**TG 59:10**

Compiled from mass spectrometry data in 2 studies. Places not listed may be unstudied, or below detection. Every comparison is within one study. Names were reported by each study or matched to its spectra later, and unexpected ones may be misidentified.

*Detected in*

• young adult (Caenorhabditis elegans) — 1 study
• ovary (Mytilus edulis) — 1 study
• testis (Mytilus edulis) — 1 study